**Tumour metabolites across niacin-free diet and NAMPT inhibitor treatment in mouse xenografts of human small cell lung carcinoma**

Mice carrying subcutaneous Lu-139 small cell lung carcinoma xenografts were switched to a niacin-free diet for three days and then given the NAMPT inhibitor GNE-617 orally once daily, with tumours taken before diet change, after the diet alone, and at several days into inhibitor treatment. NAMPT converts nicotinamide to NMN in the main NAD salvage route; the niacin-free diet lowers circulating nicotinic acid riboside, which tumours can otherwise use to make NAD without NAMPT. NAD is required by glycolytic GAPDH and several TCA-cycle dehydrogenases.

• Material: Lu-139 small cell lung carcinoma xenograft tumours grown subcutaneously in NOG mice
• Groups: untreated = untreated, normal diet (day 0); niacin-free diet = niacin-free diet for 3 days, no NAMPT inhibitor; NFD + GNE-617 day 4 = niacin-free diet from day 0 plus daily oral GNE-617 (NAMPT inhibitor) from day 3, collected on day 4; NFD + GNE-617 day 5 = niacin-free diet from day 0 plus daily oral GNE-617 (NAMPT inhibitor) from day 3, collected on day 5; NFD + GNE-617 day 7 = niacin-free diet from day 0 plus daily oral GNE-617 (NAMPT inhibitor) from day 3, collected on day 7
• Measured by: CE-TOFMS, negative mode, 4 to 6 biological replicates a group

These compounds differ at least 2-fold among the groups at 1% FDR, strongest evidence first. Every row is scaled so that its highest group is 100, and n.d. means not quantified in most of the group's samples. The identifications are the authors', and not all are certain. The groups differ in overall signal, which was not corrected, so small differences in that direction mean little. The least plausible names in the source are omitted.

| molecule | untreated | niacin-free diet | NFD + GNE-617 day 4 | NFD + GNE-617 day 5 | NFD + GNE-617 day 7 |
| --- | --- | --- | --- | --- | --- |
| UTP | 82 | 100 | 91 | 30 | 2 |
| Isocitric acid | 5 | 4 | 4 | 100 | 58 |
| UDP | 88 | 100 | 98 | 36 | 3 |
| ATP | 93 | 100 | 91 | 56 | 3 |
| CDP | 85 | 98 | 100 | 38 | 5 |
| Citric acid | 9 | 7 | 8 | 100 | 52 |
| Glucose 1-phosphate | 6 | 6 | 8 | 67 | 100 |
| ADP | 87 | 100 | 91 | 68 | 8 |
| GTP | 93 | 100 | 83 | 62 | 11 |
| Pantothenic acid | 53 | 100 | 90 | 59 | 18 |
| UMP | 89 | 90 | 100 | 40 | 16 |
| Dihydroxyacetone phosphate | 10 | 7 | 16 | 52 | 100 |
| CMP | 84 | 84 | 100 | 46 | 25 |
| UDP-glucuronic acid | 89 | 100 | 71 | 40 | 27 |
| Glycerol 3-phosphate | 100 | 97 | 98 | 56 | 22 |
| Fructose 1,6-bisphosphate | 14 | 15 | 16 | 90 | 100 |
| 2-Hydroxyglutaric acid | 100 | 77 | 67 | 21 | 18 |
| Glucose 6-phosphate | 24 | 24 | 18 | 100 | 40 |
| Sedoheptulose 7-phosphate | 43 | 46 | 36 | 100 | 26 |
| Fumaric acid | 43 | 39 | 49 | 100 | 33 |
| Malic acid | 39 | 38 | 49 | 100 | 47 |
| 2,3-Bisphosphoglyceric acid | 84 | 100 | 69 | 33 | 14 |
| Fructose 6-phosphate | 27 | 23 | 24 | 100 | 50 |
| 6-Phosphogluconic acid | 100 | 87 | 44 | 76 | 34 |
| 3-Hydroxy-3-methylglutaric acid | 47 | 45 | 56 | 100 | 69 |

Sugar phosphates upstream of GAPDH (glucose 6-phosphate, fructose 6-phosphate, fructose 1,6-bisphosphate, dihydroxyacetone phosphate) and citrate and isocitrate peak in the later inhibitor-treated groups, while nucleoside di- and triphosphates such as ATP, UTP and CDP fall steeply by the last time point. Diet alone and the earliest inhibitor time point resemble untreated tumours. Late tumours under this treatment are failing, so cell death may contribute to the changes.